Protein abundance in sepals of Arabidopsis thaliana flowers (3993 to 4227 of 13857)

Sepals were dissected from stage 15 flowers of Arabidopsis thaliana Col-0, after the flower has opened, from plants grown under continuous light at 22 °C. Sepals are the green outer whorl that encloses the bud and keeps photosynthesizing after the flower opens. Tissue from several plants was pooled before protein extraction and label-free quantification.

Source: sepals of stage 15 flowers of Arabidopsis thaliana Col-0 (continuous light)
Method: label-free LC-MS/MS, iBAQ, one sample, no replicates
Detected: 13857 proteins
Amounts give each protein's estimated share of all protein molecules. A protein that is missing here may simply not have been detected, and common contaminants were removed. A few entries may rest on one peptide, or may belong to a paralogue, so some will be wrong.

Gene	Accession	Description	Amount (ppm)
ATJ2	P42825	Chaperone protein dnaJ 2	23
VPS35C	A8R7K9	Vacuolar protein sorting-associated protein 35C	23
TIP41L	Q8VXY4	TIP41-like protein	23
HERK1	Q9LX66	Receptor-like protein kinase HERK 1	23
At1g09310	AT1G09310	T31J12.3 protein	23
HGL1	AT3G23640		23
CCB3	Q8RWM7	Protein COFACTOR ASSEMBLY OF COMPLEX C SUBUNIT B CCB3, chloroplastic	23
ATO	Q9FG01	Splicing factor SF3a60 homolog	23
BSK3	Q8W4L3	Serine/threonine-protein kinase BSK3	23
SQD2	Q8S4F6	Sulfoquinovosyl transferase SQD2	23
MSL1	Q8VZL4	Mechanosensitive ion channel protein 1, mitochondrial	23
EXL3	Q9FHM9	Protein EXORDIUM-like 3	23
FLS1	Q96330	Flavonol synthase/flavanone 3-hydroxylase	23
NUA	A4GSN8	Nuclear-pore anchor	23
SCE1	Q42551	SUMO-conjugating enzyme SCE1	23
GAUT1	Q9LE59	Polygalacturonate 4-alpha-galacturonosyltransferase	23
At3g52610	AT3G52610	GATA zinc finger protein	23
At1g14010	Q8GYG1	Transmembrane emp24 domain-containing protein p24delta7	23
LRR1	Q9FPJ5	Leucine-rich repeat protein 1	23
FAD7	P46310	sn-2 acyl-lipid omega-3 desaturase (ferredoxin), chloroplastic	23
HIPL1	Q9SSG3	HIPL1 protein	23
CERK1	A8R7E6	Chitin elicitor receptor kinase 1	23
NUP155	F4HXV6	Nuclear pore complex protein NUP155	23
At2g47050	AT2G47050	Invertase/pectin methylesterase inhibitor family protein	23
SUN2	Q9SG79	SUN domain-containing protein 2	23
At1g72175	AT1G72175	E3 ubiquitin-protein ligase RNF170-like protein (DUF 1232)	23
RNP1	Q8W034	Heterogeneous nuclear ribonucleoprotein 1	23
At5g64270	AT5G64270	Nuclear protein-like	23
HPAT1	Q8W4E6	Hydroxyproline O-arabinosyltransferase 1	23
HSP90-3	P51818	Heat shock protein 90-3	23
At4g36530	AT4G36530	AT4G36530 protein	23
At1g58270	AT1G58270	Expressed protein	23
BCDH BETA1	Q9SAV3	2-oxoisovalerate dehydrogenase subunit beta 1, mitochondrial	23
DPMS1	Q9LM93	Dolichol-phosphate mannosyltransferase subunit 1	23
RGTA1	Q8VYB7	Geranylgeranyl transferase type-2 subunit alpha 1	23
At1g21630	AT1G21630	Calcium-binding EF hand family protein	23
At1g76870	AT1G76870	(thale cress) hypothetical protein	23
At3g26960	AT3G26960	Pollen Ole e 1 allergen and extensin family protein	23
At3g51250	Q9SD22	Senescence/dehydration-associated protein At3g51250	23
CTL1	Q9MA41	Chitinase-like protein 1	23
At2g18510	AT2G18510	Splicing factor 3B subunit 4	23
At5g02280	AT5G02280	Trafficking protein particle complex subunit	23
At5g38520	AT5G38520	AB hydrolase-1 domain-containing protein	23
RABA1F	Q9FJH0	Ras-related protein RABA1f	23
AT5G39520	AT5G39520		23
PFD4	Q9M4B5	Prefoldin subunit 4	23
PFD5	P57742	Prefoldin subunit 5	23
NPF6.2	Q9SZY4	Protein NRT1/ PTR FAMILY 6.2	23
VPS33	Q94KJ7	Vacuolar protein-sorting-associated protein 33 homolog	23
RIBA3	Q9FN89	Monofunctional riboflavin biosynthesis protein RIBA 3, chloroplastic	23
At1g33170	Q9C884	Probable methyltransferase PMT18	23
I-2	Q9LTK0	Protein phosphatase inhibitor 2	23
VTE6	Q9SYM0	Protein VTE6, chloroplastic	23
SOT12	P52839	Cytosolic sulfotransferase 12	23
TTM3	Q9SIY3	Triphosphate tunnel metalloenzyme 3	23
At1g68650	Q9SX28	GDT1-like protein 5	23
CPK32	Q6NLQ6	Calcium-dependent protein kinase 32	23
RBCX2	Q8L9X2	Chaperonin-like RbcX protein 2, chloroplastic	23
COX17-2	Q94FT1	Cytochrome c oxidase copper chaperone 2	23
CLPX1	Q9FK07	CLP protease regulatory subunit CLPX1, mitochondrial	23
PEX11C	Q9LQ73	Peroxisomal membrane protein 11C	22
VPS41	P93043	Vacuolar protein sorting-associated protein 41 homolog	22
CBSCBSPB1	Q9FMV3	CBS domain-containing protein CBSCBSPB1	22
CYP94D2	AT3G56630		22
At2g01190	AT2G01190	AT2G01190 protein	22
CLPC2	Q9SXJ7	Chaperone protein ClpC2, chloroplastic	22
RLK902	Q9LVI6	Probable inactive receptor kinase RLK902	22
RAD23A	Q84L32	Probable ubiquitin receptor RAD23a	22
PBC2	O81153	Proteasome subunit beta type-3-B	22
At4g31240	Q8VZQ0	Probable nucleoredoxin 3	22
ARP2	P22738	Large ribosomal subunit protein uL3y	22
At2g25890	AT2G25890	Oleosin	22
At3g18430	AT3G18430	Calcineurin b subunit (Protein phosphatase 2b regulatory subunit)-like protein	22
TED7	Q9FI79	Protein TRACHEARY ELEMENT DIFFERENTIATION-RELATED 7	22
MNS3	Q93Y37	Mannosyl-oligosaccharide 1,2-alpha-mannosidase MNS3	22
At3g22520	AT3G22520	DUF7081 domain-containing protein	22
BOB1	Q9LV09	Protein BOBBER 1	22
At1g32410	Q9AST6	Vacuolar protein sorting-associated protein 55 homolog	22
IPI:F1	IPI:F1		22
PUX1	Q9LK22	Plant UBX domain-containing protein 1	22
DGS1	Q8GUK1	Protein DGS1, mitochondrial	22
At1g78150	AT1G78150	(thale cress) hypothetical protein	22
At5g58640	AT5G58640	(thale cress) hypothetical protein	22
At1g60730	Q9ASZ9	Probable aldo-keto reductase 5	22
GASA14	Q9LFR3	Gibberellin-regulated protein 14	22
ASD2	Q8VZR2	Alpha-L-arabinofuranosidase 2	22
TPR4	Q27GK7	Topless-related protein 4	22
At3g62010	AT3G62010	Metal ion-binding protein	22
MAP1D	Q9FV50	Methionine aminopeptidase 1D, chloroplastic/mitochondrial	22
At5g20970	AT5G20970	HSP20-like chaperones superfamily protein	22
At3g08780	AT3G08780	AT3g08780/F17O14_25	22
RIBA1	P47924	Bifunctional riboflavin biosynthesis protein RIBA 1, chloroplastic	22
At3g46100	O82413	Histidine--tRNA ligase, chloroplastic/mitochondrial	22
At5g64030	Q8L7V3	Probable methyltransferase PMT26	22
At3g19240	AT3G19240	Dem protein	22
EBS	F4JL28	Chromatin remodeling protein EBS	22
LHT1	Q9FKS8	Lysine histidine transporter 1	22
ARL8B	Q93Y31	ADP-ribosylation factor-like protein 8b	22
SAL3	Q8GY63	Probable 3'(2'),5'-bisphosphate nucleotidase 3	22
FLA3	Q9ZQ23	Fasciclin-like arabinogalactan protein 3	22
ATJ15	Q9ZSY2	Chaperone protein dnaJ 15	22
MES18	Q9LVL9	Methylesterase 18	22
ABC1K8	Q93Y08	Protein ACTIVITY OF BC1 COMPLEX KINASE 8, chloroplastic	22
CSN2	Q8W207	COP9 signalosome complex subunit 2	22
SAE2	Q9SJT1	SUMO-activating enzyme subunit 2	22
At1g16870	AT1G16870	Small ribosomal subunit protein mS29	22
RFS2	Q94A08	Probable galactinol--sucrose galactosyltransferase 2	22
At4g32605	AT4G32605	AT4G32605 protein	22
DAPB2	Q8LB01	4-hydroxy-tetrahydrodipicolinate reductase 2, chloroplastic	22
At3g05280	AT3G05280	Protein YIP	22
CUTA	P93009	Protein CutA, chloroplastic	22
EMB1187	O81024	Probable ethanolamine kinase	22
At1g47840	Q9FZG4	Hexokinase-like 1 protein	22
ERDJ2B	F4JIN3	DnaJ protein ERDJ2B	22
At5g16040	AT5G16040	At5g16040	22
PDS5C	Q8GUP3	Sister chromatid cohesion protein PDS5 homolog C	22
STY17	Q8RWL6	Serine/threonine-protein kinase STY17	22
At1g29850	AT1G29850	Uncharacterized protein	22
NDB1	Q1JPL4	External alternative NAD(P)H-ubiquinone oxidoreductase B1, mitochondrial	22
P4H3	Q9LN20	Probable prolyl 4-hydroxylase 3	22
At3g54760	AT3G54760	Dentin sialophosphoprotein-like protein	22
At3g28760	AT3G28760	3-dehydroquinate synthase	22
SKIP	O80653	SNW/SKI-interacting protein	22
OEP21A	Q6ID99	Outer envelope pore protein 21A, chloroplastic	22
SYP51	Q9SA23	Syntaxin-51	22
RTNLB6	Q6DBN4	Reticulon-like protein B6	22
PBE2	Q9LIP2	Proteasome subunit beta type-5-B	22
VTI12	Q9SEL5	Vesicle transport v-SNARE 12	22
AT4G17140	AT4G17140		22
GPC1	Q9FJB4	Glycerophosphocholine acyltransferase 1	22
CP1	Q9FDX6	Calcium-binding protein CP1	22
MED4	Q9LZ00	Mediator of RNA polymerase II transcription subunit 4	22
At4g02725	AT4G02725	At4g02725	22
HST	Q9FI78	Shikimate O-hydroxycinnamoyltransferase	22
PME51	Q9LXD9	Probable pectinesterase/pectinesterase inhibitor 51	22
SMC3	Q56YN8	Structural maintenance of chromosomes protein 3	22
At1g21480	AT1G21480	Exostosin family protein	22
At5g49215	AT5G49215	Pectin lyase-like superfamily protein	21
At1g36730	Q9C8F1	Probable eukaryotic translation initiation factor 5-1	21
At1g07360	Q9LNV5	Zinc finger CCCH domain-containing protein 4	21
At1g07990	AT1G07990	Uncharacterized protein At1g07990	21
TPR3	AT1G04190		21
FIM5	Q9FKI0	Fimbrin-5	21
CDC5	P92948	Cell division cycle 5-like protein	21
At3g15290	AT3G15290	(thale cress) hypothetical protein	21
At1g71810	Q94BU1	Uncharacterized aarF domain-containing protein kinase At1g71810, chloroplastic	21
ABCG7	Q9ZU35	ABC transporter G family member 7	21
ATE1	AT1G13690		21
PFK7	Q9C5J7	ATP-dependent 6-phosphofructokinase 7	21
NADK2	Q9C5W3	NAD kinase 2, chloroplastic	21
At4g12790	AT4G12790	GPN-loop GTPase 3	21
CEL1	Q9CAC1	Endoglucanase 8	21
GBF1	P42774	G-box-binding factor 1	21
NUP62	Q8L7F7	Nuclear pore complex protein NUP62	21
AT1G42470	AT1G42470		21
MO2	O81816	Monooxygenase 2	21
At1g58280	F4IBB2	Phosphoglycerate mutase-like protein 2	21
CBSDUF2	Q4V3C7	DUF21 domain-containing protein At4g14230	21
PFK4	Q9FKG3	ATP-dependent 6-phosphofructokinase 4, chloroplastic	21
At1g63060	AT1G63060	Uncharacterized protein	21
RABA5B	Q9SRS5	Ras-related protein RABA5b	21
EPSIN2	Q67YI9	Clathrin interactor EPSIN 2	21
At3g25545	AT3G25545	AT3g25550/MWL2_17	21
At2g04410	AT2G04410	RPM1-interacting protein 4 (RIN4) family protein	21
OTU5	Q9LYC7	OVARIAN TUMOR DOMAIN-containing deubiquitinating enzyme 5	21
ZEU1	Q0WW55	Thymidylate kinase	21
At4g14360	Q93YV7	Probable methyltransferase PMT3	21
CTF2A	AT2G35660		21
FTSHI2	A8MPR5	Probable inactive ATP-dependent zinc metalloprotease FTSHI 2, chloroplastic	21
FPGS2	F4J2K2	Folylpolyglutamate synthase	21
RPL10AC	P59231	Large ribosomal subunit protein uL1x	21
UGT92A1	Q9LXV0	UDP-glycosyltransferase 92A1	21
TOL6	O80910	TOM1-like protein 6	21
PCO3	Q1G3U6	Plant cysteine oxidase 3	21
At4g24810	AT4G24810	Uncharacterized protein At4g24810	21
At3g63260	AT3G63260	non-specific serine/threonine protein kinase	21
LOG8	Q84MC2	Cytokinin riboside 5'-monophosphate phosphoribohydrolase LOG8	21
At2g04115	AT2G04115	S-protein homolog	21
CML41	Q8L3R2	Probable calcium-binding protein CML41	21
FDH	Q570B4	3-ketoacyl-CoA synthase 10	21
KDSA2	Q6NQL4	2-dehydro-3-deoxyphosphooctonate aldolase 2	21
FTIP3	Q9M2R0	FT-interacting protein 3	21
At1g62780	AT1G62780	Dimethylallyl, adenosine tRNA methylthiotransferase	21
HISN5B	O23346	Imidazoleglycerol-phosphate dehydratase 2, chloroplastic	21
EXPA10	Q9LDR9	Expansin-A10	21
PME8	O23038	Probable pectinesterase 8	21
At4g27390	AT4G27390	Uncharacterized protein AT4g27390	21
At2g01630	Q9ZU91	Glucan endo-1,3-beta-glucosidase 3	21
KEA3	Q9M0Z3	K(+) efflux antiporter 3, chloroplastic	21
MUCI70	Q9FZ97	Probable hexosyltransferase MUCI70	21
At2g24860	AT2G24860	At2g24860/F27C12.22	21
MENB	Q8GYN9	1,4-dihydroxy-2-naphthoyl-CoA synthase, peroxisomal	21
QUA3	Q93W95	Probable pectin methyltransferase QUA3	21
At4g03020	AT4G03020	Transducin family protein	21
HMGB4	Q42344	High mobility group B protein 4	21
AT1G65540	AT1G65540		21
AT1G34350	AT1G34350		21
MTP1	Q9ZT63	Metal tolerance protein 1	21
At1g79270	AT1G79270	YTH domain-containing family protein	21
PNSB3	Q9LU21	Photosynthetic NDH subunit of subcomplex B 3, chloroplastic	21
At5g15110	Q9LFP5	Probable pectate lyase 19	21
UKL2	Q9LK34	Uridine/cytidine kinase UKL1, chloroplastic	21
UBP1A	Q9SYG4	Oligouridylate-binding protein 1A	21
At5g56420	Q9FM89	F-box/FBD/LRR-repeat protein At5g56420	21
FKBP17-1	O81864	Peptidyl-prolyl cis-trans isomerase FKBP17-1, chloroplastic	21
UBC32	Q9LSP7	Ubiquitin-conjugating enzyme E2 32	21
UBA2	P92974	Ubiquitin-activating enzyme E1 2	21
UGT76B1	Q9C768	UDP-glycosyltransferase 76B1	21
TATB	Q9XH75	Sec-independent protein translocase protein TATB, chloroplastic	21
At5g58200	AT5G58200	Phosphoesterase	21
AT2G04280	AT2G04280		21
IPK2a	Q9LY23	Inositol polyphosphate multikinase alpha	21
At3g07640	AT3G07640	(thale cress) hypothetical protein	21
BAM6	Q8L762	Beta-amylase 6	21
GPX3	O22850	Probable glutathione peroxidase 3, mitochondrial	21
RFS6	Q8RX87	Probable galactinol--sucrose galactosyltransferase 6	21
SEC23D	Q9ZQH3	Protein transport protein SEC23 D	21
VPS52	Q94KD3	Vacuolar protein sorting-associated protein 52 A	21
BOLA1	Q682I1	Protein BOLA1, chloroplastic	21
KINB2	Q9SCY5	SNF1-related protein kinase regulatory subunit beta-2	21
At3g25700	AT3G25700	Eukaryotic aspartyl protease family protein	21
LCR17	Q9T0E3	Defensin-like protein 151	21
At4g28480	AT4G28480	DNAJ heat shock family protein	21
MKK5	Q8RXG3	Mitogen-activated protein kinase kinase 5	21
STP4	Q39228	Sugar transport protein 4	21
FAMT	Q9FYC4	Farnesoic acid carboxyl-O-methyltransferase	21
HSD2	Q9STY8	11-beta-hydroxysteroid dehydrogenase-like 2	21
CYP81F1	O65790	Cytochrome P450 81F1	21
PP16-2	Q9C8S6	16 kDa phloem protein 2	21
FMOGS-OX4	Q93Y23	Flavin-containing monooxygenase FMO GS-OX4	21
HMGB3	P93047	High mobility group B protein 3	21
AT2G17930	AT2G17930		21
COG5	Q9C9V9	Conserved oligomeric Golgi complex subunit 5	21
ASN3	Q9LFU1	Asparagine synthetase [glutamine-hydrolyzing] 3	21
TCX5	Q9SZD1	Protein tesmin/TSO1-like CXC 5	21